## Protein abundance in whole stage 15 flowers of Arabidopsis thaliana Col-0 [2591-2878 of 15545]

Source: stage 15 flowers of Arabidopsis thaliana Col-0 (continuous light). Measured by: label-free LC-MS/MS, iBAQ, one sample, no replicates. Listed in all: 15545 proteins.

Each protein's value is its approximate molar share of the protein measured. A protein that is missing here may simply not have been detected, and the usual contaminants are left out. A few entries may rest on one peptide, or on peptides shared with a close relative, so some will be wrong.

2591. AP2M, AP-2 complex subunit mu | 62 ppm
2592. SCPL20, Serine carboxypeptidase-like 20 | 62 ppm
2593. CYC1-2, Cytochrome c1 2, heme protein, mitochondrial | 62 ppm
2594. SPT6, Transcription elongation factor SPT6 homolog | 62 ppm
2595. CKA4, Casein kinase II subunit alpha-4, chloroplastic | 62 ppm
2596. CPK11, Calcium-dependent protein kinase 11 | 62 ppm
2597. RFNR2, Ferredoxin--NADP reductase, root isozyme 2, chloroplastic | 62 ppm
2598. CPN60B3, Chaperonin 60 subunit beta 3, chloroplastic | 62 ppm
2599. At1g19880, Regulator of chromosome condensation (RCC1) family protein | 62 ppm
2600. CSP3, Cold shock domain-containing protein 3 | 62 ppm
2601. RCE1, NEDD8-conjugating enzyme Ubc12 | 61 ppm
2602. ERDJ2A, DnaJ protein ERDJ2A | 61 ppm
2603. CAND1, Cullin-associated NEDD8-dissociated protein 1 | 61 ppm
2604. VHA-a2, V-type proton ATPase subunit a2 | 61 ppm
2605. EXO, Protein EXORDIUM | 61 ppm
2606. BXL6, Probable beta-D-xylosidase 6 | 61 ppm
2607. HPD, 4-hydroxyphenylpyruvate dioxygenase | 61 ppm
2608. NUP98A, Nuclear pore complex protein NUP98A | 61 ppm
2609. At2g25430, Putative clathrin assembly protein At2g25430 | 61 ppm
2610. At1g04420, Aldo/keto reducatase family protein | 61 ppm
2611. BGAL6, Beta-galactosidase 6 | 61 ppm
2612. OPR1, 12-oxophytodienoate reductase 1 | 61 ppm
2613. PRF3, Profilin-3 | 61 ppm
2614. CPSF73-I, Cleavage and polyadenylation specificity factor subunit 3-I | 61 ppm
2615. LACS7, Long chain acyl-CoA synthetase 7, peroxisomal | 61 ppm
2616. At5g35180, ENHANCED DISEASE RESISTANCE protein (DUF1336) | 61 ppm
2617. RER3, Protein RETICULATA-RELATED 3, chloroplastic | 61 ppm
2618. At1g44835, YbaK/aminoacyl-tRNA synthetase-associated domain-containing protein | 61 ppm
2619. CWINV1, Beta-fructofuranosidase, insoluble isoenzyme CWINV1 | 61 ppm
2620. DSP4, Phosphoglucan phosphatase DSP4, chloroplastic | 61 ppm
2621. BAM2, Beta-amylase 2, chloroplastic | 61 ppm
2622. GEM, GLABRA2 expression modulator | 61 ppm
2623. XXT2, Xyloglucan 6-xylosyltransferase 2 | 61 ppm
2624. At2g22400, Uncharacterized protein At2g22400 | 61 ppm
2625. AGT3, Alanine--glyoxylate aminotransferase 2 homolog 2, mitochondrial | 61 ppm
2626. ISU1, Iron-sulfur cluster assembly protein 1 | 61 ppm
2627. ASE2, Amidophosphoribosyltransferase 2, chloroplastic | 61 ppm
2628. At4g09040, Uncharacterized protein AT4g09040 | 61 ppm
2629. FKBP19, Peptidyl-prolyl cis-trans isomerase FKBP19, chloroplastic | 61 ppm
2630. At4g32130, ER membrane protein complex subunit 7 homolog | 61 ppm
2631. At4g00090, AT4g00090/F6N15_8 | 61 ppm
2632. At3g50780, BTB/POZ domain-containing protein At3g50780 | 61 ppm
2633. CYP71, Peptidyl-prolyl cis-trans isomerase CYP71 | 60 ppm
2634. UGT74D1, UDP-glycosyltransferase 74D1 | 60 ppm
2635. GAUT8, Galacturonosyltransferase 8 | 60 ppm
2636. At2g16760, Calcium-dependent phosphotriesterase superfamily protein | 60 ppm
2637. At1g07360, Zinc finger CCCH domain-containing protein 4 | 60 ppm
2638. At1g66680, AR401 | 60 ppm
2639. LCR4, Putative defensin-like protein 148 | 60 ppm
2640. AT4G39960 | 60 ppm
2641. CYP89A9, Cytochrome P450 89A9 | 60 ppm
2642. At4g17260, L-lactate dehydrogenase | 60 ppm
2643. TUBA1, Tubulin alpha-1 chain | 60 ppm
2644. PGRL1B, PGR5-like protein 1B, chloroplastic | 60 ppm
2645. At4g12590, ER membrane protein complex subunit 3 | 60 ppm
2646. SCE1, SUMO-conjugating enzyme SCE1 | 60 ppm
2647. RFS2, Probable galactinol--sucrose galactosyltransferase 2 | 60 ppm
2648. At3g54760, Dentin sialophosphoprotein-like protein | 60 ppm
2649. MRF1, MA3 DOMAIN-CONTAINING TRANSLATION REGULATORY FACTOR 1 | 60 ppm
2650. GPX5, Probable glutathione peroxidase 5 | 60 ppm
2651. RABF2B, Ras-related protein RABF2b | 60 ppm
2652. ADPG1, Polygalacturonase ADPG1 | 60 ppm
2653. CCR1, Cinnamoyl-CoA reductase 1 | 60 ppm
2654. KIN1, Stress-induced protein KIN1 | 60 ppm
2655. TPR2, Topless-related protein 2 | 60 ppm
2656. NADP-ME1, NADP-dependent malic enzyme 1 | 60 ppm
2657. PYL1, Abscisic acid receptor PYL1 | 60 ppm
2658. atpI, ATP synthase subunit a, chloroplastic | 60 ppm
2659. GPT1, Glucose-6-phosphate/phosphate translocator 1, chloroplastic | 59 ppm
2660. EIF(ISO)4G1, Eukaryotic translation initiation factor isoform 4G-1 | 59 ppm
2661. GAUT1, Polygalacturonate 4-alpha-galacturonosyltransferase | 59 ppm
2662. ZDS1, Zeta-carotene desaturase, chloroplastic/chromoplastic | 59 ppm
2663. At5g04600, (thale cress) hypothetical protein | 59 ppm
2664. At1g27350, At1g27330 | 59 ppm
2665. At5g58030, Trafficking protein particle complex subunit | 59 ppm
2666. APE1 | 59 ppm
2667. GPAT6, Glycerol-3-phosphate 2-O-acyltransferase 6 | 59 ppm
2668. At1g21680, DPP6 N-terminal domain-like protein | 59 ppm
2669. CRWN4, Protein CROWDED NUCLEI 4 | 59 ppm
2670. At1g29980, Uncharacterized protein T1P2.9 | 59 ppm
2671. At4g31790, Probable diphthine methyl ester synthase | 59 ppm
2672. CCR4-1, Carbon catabolite repressor protein 4 homolog 1 | 59 ppm
2673. RBP47B', Polyadenylate-binding protein RBP47B' | 59 ppm
2674. At3g61260, Uncharacterized protein At3g61260 | 59 ppm
2675. RPL7D, Large ribosomal subunit protein uL30w | 59 ppm
2676. GRF8, 14-3-3-like protein G-BOX factor 14 kappa | 59 ppm
2677. CP12-2, Calvin cycle protein CP12-2, chloroplastic | 59 ppm
2678. At5g03345, Membrane magnesium transporter | 59 ppm
2679. At3g22520, DUF7081 domain-containing protein | 59 ppm
2680. PRA1B4, PRA1 family protein B4 | 59 ppm
2681. At4g02140, At4g02140 | 59 ppm
2682. At5g12940, Leucine-rich repeat-containing N-terminal plant-type domain-containing protein | 59 ppm
2683. TMK4, Receptor-like kinase TMK4 | 59 ppm
2684. At5g66720, Probable protein phosphatase 2C 80 | 59 ppm
2685. MTK, Methylthioribose kinase | 59 ppm
2686. PUX4, Plant UBX domain-containing protein 4 | 59 ppm
2687. PER31, Peroxidase 31 | 59 ppm
2688. At2g25310, ER membrane protein complex subunit-like protein (DUF2012) | 59 ppm
2689. PAP10, Purple acid phosphatase 10 | 59 ppm
2690. At4g28706, PfkB-like carbohydrate kinase family protein | 58 ppm
2691. TIM50, Mitochondrial import inner membrane translocase subunit TIM50 | 58 ppm
2692. At1g79260, Peroxynitrite isomerase Rv2717c | 58 ppm
2693. At2g44560, Endoglucanase 14 | 58 ppm
2694. NIFU1, NifU-like protein 1, chloroplastic | 58 ppm
2695. CB5-A, Cytochrome b5 isoform A | 58 ppm
2696. SKIP, SNW/SKI-interacting protein | 58 ppm
2697. RPS19, Small ribosomal subunit protein uS19m | 58 ppm
2698. At5g57460, AT5G57460 protein | 58 ppm
2699. At2g39795, Uncharacterized protein At2g39795, mitochondrial | 58 ppm
2700. RE, Protein RETICULATA, chloroplastic | 58 ppm
2701. NFYC9, Nuclear transcription factor Y subunit C-9 | 58 ppm
2702. AXS1, UDP-D-apiose/UDP-D-xylose synthase 1 | 58 ppm
2703. PRMT11, Protein arginine N-methyltransferase 1.1 | 58 ppm
2704. ARP2, Large ribosomal subunit protein uL3y | 58 ppm
2705. TOPP2, Serine/threonine-protein phosphatase PP1 isozyme 2 | 58 ppm
2706. RPL27AC, Large ribosomal subunit protein uL15x | 58 ppm
2707. FTSH4, ATP-dependent zinc metalloprotease FTSH 4, mitochondrial | 58 ppm
2708. PER53, Peroxidase 53 | 58 ppm
2709. CIA1, Protein CIA1 | 58 ppm
2710. At5g20160, H/ACA ribonucleoprotein complex subunit 2 | 58 ppm
2711. UBP1B, Oligouridylate-binding protein 1B | 58 ppm
2712. PPD6, PsbP domain-containing protein 6, chloroplastic | 58 ppm
2713. TIM17-2, Mitochondrial import inner membrane translocase subunit TIM17-2 | 58 ppm
2714. DEK2, DEK domain-containing chromatin-associated protein 2 | 58 ppm
2715. PEX11D, Peroxisomal membrane protein 11D | 58 ppm
2716. At4g29870, At4g29870 | 58 ppm
2717. UBP1A, Oligouridylate-binding protein 1A | 58 ppm
2718. At5g02570, Histone H2B.9 | 58 ppm
2719. AT3G24200 | 58 ppm
2720. PGLP2, Phosphoglycolate phosphatase 2 | 58 ppm
2721. ISA3, Isoamylase 3, chloroplastic | 58 ppm
2722. AT1G48860 | 58 ppm
2723. SSL3, Protein STRICTOSIDINE SYNTHASE-LIKE 3 | 58 ppm
2724. SEOB, Protein SIEVE ELEMENT OCCLUSION B | 58 ppm
2725. CBSX1, CBS domain-containing protein CBSX1, chloroplastic | 57 ppm
2726. At3g25150, AT3g25150/MJL12_9 | 57 ppm
2727. NIR1, Ferredoxin--nitrite reductase, chloroplastic | 57 ppm
2728. At1g73180, Eukaryotic translation initiation factor 2A | 57 ppm
2729. At1g67750, Probable pectate lyase 5 | 57 ppm
2730. At4g09750, NAD(P)-binding Rossmann-fold superfamily protein | 57 ppm
2731. CLSC5, Probable methyltransferase At1g29790 | 57 ppm
2732. TOL9, TOM1-like protein 9 | 57 ppm
2733. At2g07360, Uncharacterized protein At2g07360 | 57 ppm
2734. ISPD, 2-C-methyl-D-erythritol 4-phosphate cytidylyltransferase, chloroplastic | 57 ppm
2735. PFD6, Prefoldin subunit 6 | 57 ppm
2736. At2g34460, Uncharacterized protein At2g34460, chloroplastic | 57 ppm
2737. PNP1, Polyribonucleotide nucleotidyltransferase 1, chloroplastic | 57 ppm
2738. WLIM1, LIM domain-containing protein WLIM1 | 57 ppm
2739. HMGB2, High mobility group B protein 2 | 57 ppm
2740. At5g23535, (thale cress) hypothetical protein | 57 ppm
2741. SMU1, Suppressor of mec-8 and unc-52 protein homolog 1 | 57 ppm
2742. NRPB2, DNA-directed RNA polymerase II subunit 2 | 57 ppm
2743. PAP13, Probable plastid-lipid-associated protein 13, chloroplastic | 57 ppm
2744. RPL17, Large ribosomal subunit protein bL17c | 57 ppm
2745. PFD1, Prefoldin subunit 1 | 57 ppm
2746. PDIL2-2, Protein disulfide-isomerase like 2-2 | 57 ppm
2747. MES10, Methylesterase 10 | 57 ppm
2748. At2g47340, Pectinesterase inhibitor domain-containing protein | 57 ppm
2749. GLYR2, Glyoxylate/succinic semialdehyde reductase 2, chloroplastic | 57 ppm
2750. RPL26B, Large ribosomal subunit protein uL24y | 57 ppm
2751. At1g07645, DSI-1VOC | 57 ppm
2752. RPP1C, Large ribosomal subunit protein P1y | 57 ppm
2753. PTEN2A, Phosphatidylinositol 3,4,5-trisphosphate 3-phosphatase and protein-tyrosine-phosphatase PTEN2A | 57 ppm
2754. AAE15, Long-chain-fatty-acid--[acyl-carrier-protein] ligase AEE15, chloroplastic | 57 ppm
2755. LHT2, Lysine histidine transporter 2 | 57 ppm
2756. At2g32170, Uncharacterized protein At2g32170 | 57 ppm
2757. CSP1, Cold shock protein 1 | 57 ppm
2758. ATR2, NADPH--cytochrome P450 reductase 2 | 57 ppm
2759. At5g64250, Uncharacterized protein | 57 ppm
2760. PNSL4, Photosynthetic NDH subunit of lumenal location 4, chloroplastic | 57 ppm
2761. ENODL9, Early nodulin-like protein 9 | 56 ppm
2762. RBSK, Ribokinase | 56 ppm
2763. At5g10460, At5g10460 | 56 ppm
2764. At5g22020, At5g22020 | 56 ppm
2765. At2g45060, Alanine-tRNA ligase | 56 ppm
2766. At1g29370, GBF-interacting protein 1 N-terminal domain-containing protein | 56 ppm
2767. EIF4B2, Eukaryotic translation initiation factor 4B2 | 56 ppm
2768. NTR1, Thioredoxin reductase 1, mitochondrial | 56 ppm
2769. At1g52600, Signal peptidase complex catalytic subunit SEC11 | 56 ppm
2770. RS2Z33, Serine/arginine-rich splicing factor RS2Z33 | 56 ppm
2771. TIF3D1, Eukaryotic translation initiation factor 3 subunit D | 56 ppm
2772. CYP74A, Allene oxide synthase, chloroplastic | 56 ppm
2773. FLA9, Fasciclin-like arabinogalactan protein 9 | 56 ppm
2774. At4g29490, Xaa-Pro dipeptidase | 56 ppm
2775. At5g61240, Cf-5 disease resistance protein-like | 56 ppm
2776. UBC4, Ubiquitin-conjugating enzyme E2 4 | 56 ppm
2777. At1g21080, At1g21080/T22I11_9 | 56 ppm
2778. EBM, Mannosylglycoprotein endo-beta-mannosidase | 56 ppm
2779. BXL5, Probable beta-D-xylosidase 5 | 56 ppm
2780. PSRP5, Large ribosomal subunit protein cL37 | 56 ppm
2781. At2g43945, Cysteine sulfinate desulfinase/cysteine desulfurase and related enzymes | 56 ppm
2782. At2g20690, Riboflavin synthase | 56 ppm
2783. CER3, Very-long-chain aldehyde decarbonylase CER3 | 56 ppm
2784. UPL2, E3 ubiquitin-protein ligase UPL2 | 56 ppm
2785. AIP1-1, Actin-interacting protein 1-1 | 55 ppm
2786. PGD1, 6-phosphogluconate dehydrogenase, decarboxylating 1, chloroplastic | 55 ppm
2787. FFC, Signal recognition particle subunit SRP54, chloroplastic | 55 ppm
2788. LACS5, Long chain acyl-CoA synthetase 5 | 55 ppm
2789. DEGP7, Protease Do-like 7 | 55 ppm
2790. At3g20170, ARM repeat superfamily protein | 55 ppm
2791. At4g21110, AT4g21110/F7J7_50 | 55 ppm
2792. At5g42570, Endoplasmic reticulum transmembrane protein | 55 ppm
2793. MKK2, Mitogen-activated protein kinase kinase 2 | 55 ppm
2794. At5g14170, SWI/SNF complex component SNF12 homolog | 55 ppm
2795. At4g04200, Signal peptidase complex subunit 2 | 55 ppm
2796. AT4G09467 | 55 ppm
2797. HSP70-15, Heat shock 70 kDa protein 15 | 55 ppm
2798. At2g40730, CTEXP | 55 ppm
2799. At4g25780, SCP domain-containing protein | 55 ppm
2800. ABCI7, Protein ABCI7, chloroplastic | 55 ppm
2801. P4H10, Probable prolyl 4-hydroxylase 10 | 55 ppm
2802. SYP32, Syntaxin-32 | 55 ppm
2803. TIF4A-3, Eukaryotic initiation factor 4A-3 | 55 ppm
2804. ALDH2C4, Aldehyde dehydrogenase family 2 member C4 | 55 ppm
2805. At3g45190, SIT4 phosphatase-associated family protein | 55 ppm
2806. At2g42710, Uncharacterized protein At2g42710 | 55 ppm
2807. At1g43690, Uncharacterized protein At1g43690 | 55 ppm
2808. CYSD1, Bifunctional L-3-cyanoalanine synthase/cysteine synthase D1 | 55 ppm
2809. RBG6, Small ribosomal subunit protein mS86 | 55 ppm
2810. NAT6, Nucleobase-ascorbate transporter 6 | 55 ppm
2811. At4g28300, Formin-like protein (DUF1421) | 55 ppm
2812. LCB1, Long chain base biosynthesis protein 1 | 55 ppm
2813. At4g18810, NAD(P)-binding Rossmann-fold superfamily protein | 55 ppm
2814. ATJ1, Chaperone protein dnaJ 1, mitochondrial | 55 ppm
2815. At5g60460, Protein transport protein Sec61 subunit beta | 55 ppm
2816. AT5G05520 | 55 ppm
2817. UBC7, Ubiquitin-conjugating enzyme E2 7 | 54 ppm
2818. U2AF35B, Splicing factor U2af small subunit B | 54 ppm
2819. BSL2, Serine/threonine-protein phosphatase BSL2 | 54 ppm
2820. At4g02370, AT4g02370 protein | 54 ppm
2821. PPC3-1.2, Probable protein phosphatase 2C 20 | 54 ppm
2822. RPN9B, 26S proteasome non-ATPase regulatory subunit 13 homolog B | 54 ppm
2823. dVPE, Vacuolar-processing enzyme delta-isozyme | 54 ppm
2824. JAL16, Jacalin-related lectin 16 | 54 ppm
2825. BAM1, Beta-amylase 1, chloroplastic | 54 ppm
2826. UGT75B1, UDP-glycosyltransferase 75B1 | 54 ppm
2827. At1g09490, NAD-dependent epimerase/dehydratase domain-containing protein | 54 ppm
2828. LOX6, Lipoxygenase 6, chloroplastic | 54 ppm
2829. RHIP1, RGS1-HXK1-interacting protein 1 | 54 ppm
2830. LIP5, Protein HOMOLOG OF MAMMALIAN LYST-INTERACTING PROTEIN 5 | 54 ppm
2831. JOX2, Jasmonate-induced oxygenase 2 | 54 ppm
2832. At4g33640, Costars family protein At4g33640 | 54 ppm
2833. PME43, Putative pectinesterase/pectinesterase inhibitor 43 | 54 ppm
2834. At5g27980, Late embryogenesis abundant protein 47 | 54 ppm
2835. CML20, Probable calcium-binding protein CML20 | 54 ppm
2836. ENDO1, Endonuclease 1 | 54 ppm
2837. RABB1B, Ras-related protein RABB1b | 54 ppm
2838. PAS2, Very-long-chain (3R)-3-hydroxyacyl-CoA dehydratase PASTICCINO 2 | 54 ppm
2839. CCT6A, T-complex protein 1 subunit zeta 1 | 54 ppm
2840. MEFG2, Elongation factor G-2, mitochondrial | 54 ppm
2841. At2g45990, Ribosomal RNA small subunit methyltransferase G | 54 ppm
2842. At5g01010, Uncharacterized protein At5g01010 | 54 ppm
2843. At1g65295, Ubiquitin carboxyl-terminal hydrolase | 54 ppm
2844. AT5G04750 | 54 ppm
2845. NFYC1, Nuclear transcription factor Y subunit C-1 | 54 ppm
2846. At1g72960, Protein ROOT HAIR DEFECTIVE 3 homolog 1 | 54 ppm
2847. PK, Pyridoxal kinase | 54 ppm
2848. I-2, Protein phosphatase inhibitor 2 | 54 ppm
2849. HEME1, Uroporphyrinogen decarboxylase 1, chloroplastic | 54 ppm
2850. RH7, DEAD-box ATP-dependent RNA helicase 7 | 54 ppm
2851. At1g74010, strictosidine synthase | 54 ppm
2852. IMDH3, 3-isopropylmalate dehydrogenase 3, chloroplastic | 53 ppm
2853. PUR2, Phosphoribosylamine--glycine ligase, chloroplastic | 53 ppm
2854. CWINV3, Beta-fructofuranosidase, insoluble isoenzyme CWINV3 | 53 ppm
2855. TGD5, Protein TRIGALACTOSYLDIACYLGLYCEROL 5, chloroplastic | 53 ppm
2856. At1g64760, Glucan endo-1,3-beta-glucosidase 8 | 53 ppm
2857. TOM5, Mitochondrial import receptor subunit TOM5 homolog | 53 ppm
2858. At2g14835, Expressed protein | 53 ppm
2859. PER42, Peroxidase 42 | 53 ppm
2860. PAHX, Phytanoyl-CoA dioxygenase | 53 ppm
2861. FSD2, Superoxide dismutase [Fe] 2, chloroplastic | 53 ppm
2862. PSAT2, Phosphoserine aminotransferase 2, chloroplastic | 53 ppm
2863. At2g38770, Uncharacterized protein At2g38770 | 53 ppm
2864. GYRA, DNA gyrase subunit A, chloroplastic/mitochondrial | 53 ppm
2865. At5g28740, Uncharacterized protein | 53 ppm
2866. At1g14345, NAD(P)-linked oxidoreductase superfamily protein | 53 ppm
2867. At1g12380, DUF7963 domain-containing protein | 53 ppm
2868. GBSS1, Granule-bound starch synthase 1, chloroplastic/amyloplastic | 53 ppm
2869. At2g17340, Damage-control phosphatase At2g17340 | 53 ppm
2870. TOPP1, Serine/threonine-protein phosphatase PP1 isozyme 1 | 53 ppm
2871. ACA11, Putative calcium-transporting ATPase 11, plasma membrane-type | 53 ppm
2872. At5g27760, (thale cress) hypothetical protein | 53 ppm
2873. At2g44310, (thale cress) hypothetical protein | 53 ppm
2874. PDS5C, Sister chromatid cohesion protein PDS5 homolog C | 53 ppm
2875. At3g56060, Glucose-methanol-choline oxidoreductase N-terminal domain-containing protein | 53 ppm
2876. GGR, Heterodimeric geranylgeranyl pyrophosphate synthase small subunit, chloroplastic | 53 ppm
2877. IDH2, Isocitrate dehydrogenase [NAD] regulatory subunit 2, mitochondrial | 53 ppm
2878. AT5G11720 | 53 ppm